Title: Serum metabolites of captive adult male forest musk deer (Moschus berezovskii) before musk secretion, negative-ion LC-MS

Serum was taken from captive adult male forest musk deer before the musk secretion season begins. Musk is produced seasonally in a preputial gland of males under hormonal control, so this pre-secretion stage serves as the baseline for later comparisons. Metabolites were extracted with cold methanol and acetonitrile and profiled by untargeted reverse-phase LC-MS in negative ion mode.

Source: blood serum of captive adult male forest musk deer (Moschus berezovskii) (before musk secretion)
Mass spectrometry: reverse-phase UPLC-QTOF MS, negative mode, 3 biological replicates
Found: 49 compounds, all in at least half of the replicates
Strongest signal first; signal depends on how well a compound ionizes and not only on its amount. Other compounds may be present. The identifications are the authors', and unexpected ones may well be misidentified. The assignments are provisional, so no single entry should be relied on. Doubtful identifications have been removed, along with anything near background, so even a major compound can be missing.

LPC 16:0; LPC 18:0; LPC 22:5; Indoxyl sulfate; Tryptophan; LPC 18:3; LPC 20:5; LPC 16:1; Dodecanedioic acid; Sulfate.
SM 18:1;O2/16:0; LPE 18:1; LPE 18:0; Sebacic acid; Phenylacetylglycine; LPE 16:0; LPC 20:3; Azelaic acid; Inosine; Hexadecanedioic acid.
2-Methylbutyrylglycine; p-Cresol sulfate; Erythronic acid; Pantothenic acid; Xanthine; Phenyl glucuronide; 3-(3-Hydroxyphenyl)propanoic acid; Pregnenolone sulfate; Malic acid; Taurine.
9-HODE; 2-Oxoglutaric acid; Stachydrine; Pyruvic acid; Deoxycholic acid; Guaiacol sulfate; Histidine; Glutamic acid; Tyrosine; 3-Phenylpropionic acid sulfate.
MG 18:1; 12,13-DiHOME; LPA 18:0; 3-Hydroxyphenylacetic acid sulfate; Allantoin; Kynurenic acid; 3-Hydroxyphenylacetic acid; 4-Hydroxyphenylacetylglycine; Guanosine.

Lysophosphatidylcholines, chiefly LPC 16:0 and LPC 18:0, lead the list, as is usual for serum lipid signals. Several gut-microbial or microbe-host co-metabolites appear, including indoxyl sulfate, p-cresol sulfate, phenylacetylglycine and guaiacol sulfate, along with stachydrine, a plant betaine that most likely comes from the diet. The steroid conjugate pregnenolone sulfate is also detected.